**Greater omental versus abdominal subcutaneous fat lipids in wild-type Wuzhishan pigs**

The greater omentum is a visceral fat depot hanging from the stomach, while abdominal subcutaneous fat lies beneath the skin of the belly. Both were collected from the same adult female wild-type Wuzhishan miniature pigs after a 24-hour fast. Lipids were compared by untargeted C30 reversed-phase LC-MS in positive-ion mode.

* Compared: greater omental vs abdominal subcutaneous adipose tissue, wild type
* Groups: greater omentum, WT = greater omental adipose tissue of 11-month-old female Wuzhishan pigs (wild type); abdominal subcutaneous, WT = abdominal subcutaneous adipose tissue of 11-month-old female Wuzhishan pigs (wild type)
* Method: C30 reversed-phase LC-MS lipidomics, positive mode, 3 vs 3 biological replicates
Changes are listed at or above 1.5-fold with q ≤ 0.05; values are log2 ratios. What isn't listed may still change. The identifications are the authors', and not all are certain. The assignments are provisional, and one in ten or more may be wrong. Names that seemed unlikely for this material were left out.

Of 63 compounds tested, 1 was higher and none lower in “greater omentum, WT” than in “abdominal subcutaneous, WT”.

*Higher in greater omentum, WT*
* LPC P-18:1 — +2.3

A plasmalogen lysophosphatidylcholine (LPC P-18:1) is higher in omental fat.